**Negative-mode metabolite profiles of mouse bone marrow-derived macrophages exposed to LPS, immune complexes or both**

Mouse bone marrow-derived macrophages were left untreated or exposed to bacterial lipopolysaccharide (LPS), to ovalbumin–IgG immune complexes, or to both. LPS signals through TLR4 and drives a pro-inflammatory state. Immune complexes engage Fcγ receptors, and when combined with TLR ligands they are classically associated with a regulatory macrophage phenotype. Polar metabolites were measured by HILIC LC-MS in negative ion mode.

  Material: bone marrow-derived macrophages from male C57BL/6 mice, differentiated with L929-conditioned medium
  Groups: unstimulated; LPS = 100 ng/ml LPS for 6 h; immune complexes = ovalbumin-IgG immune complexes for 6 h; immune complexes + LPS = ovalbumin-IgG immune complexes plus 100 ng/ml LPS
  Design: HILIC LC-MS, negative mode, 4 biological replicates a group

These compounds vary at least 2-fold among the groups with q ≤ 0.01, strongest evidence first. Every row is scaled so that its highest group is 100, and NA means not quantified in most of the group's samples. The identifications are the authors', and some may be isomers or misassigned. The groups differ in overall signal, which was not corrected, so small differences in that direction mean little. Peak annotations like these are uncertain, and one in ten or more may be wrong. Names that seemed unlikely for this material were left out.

| metabolite | unstimulated | LPS | immune complexes | immune complexes + LPS |
| --- | --- | --- | --- | --- |
| Carbamoylaspartic acid | 4 | 70 | 67 | 100 |
| Fructose 1,6-bisphosphate | 8 | 100 | 36 | 100 |
| Itaconic acid | 19 | 99 | 84 | 100 |
| Fructose 6-phosphate | 20 | 93 | 42 | 100 |
| UTP | 31 | 100 | 79 | 87 |
| Sedoheptulose 7-phosphate | 24 | 95 | 63 | 100 |
| Malic acid | 28 | 62 | 100 | 82 |
| IMP | 42 | 100 | 24 | 31 |
| 2-Oxoglutaric acid | 33 | 96 | 100 | 85 |

Itaconate, fructose 1,6-bisphosphate, sedoheptulose 7-phosphate and carbamoylaspartate, a de novo pyrimidine intermediate, are all low in untreated cells and high with LPS. IMP peaks with LPS alone and not with the combination. Immune complexes alone reproduce much of the LPS-like increase, including itaconate; since ovalbumin preparations can carry endotoxin, that part should be read with care.